== 2'-O-Methylguanosine ==

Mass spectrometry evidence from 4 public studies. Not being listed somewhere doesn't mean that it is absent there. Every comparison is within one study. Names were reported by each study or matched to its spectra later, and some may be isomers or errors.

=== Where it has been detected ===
* polyp (Aurelia coerulea); 1 study
* polyp (Aurelia coerulea with Bacillus paramycoides); 1 study
* liver (Mus musculus); 1 study
* cultured cells (Saccharomyces cerevisiae); 1 study

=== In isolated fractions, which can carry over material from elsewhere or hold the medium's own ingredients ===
* root apoplastic fluid, culture medium (Brassica rapa with Pseudomonas sp.); 1 study

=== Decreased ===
* polyps of the moon jellyfish Aurelia coerulea; co-culture with Bacillus SG15 vs seawater, 32 days: 1.6x (n=6)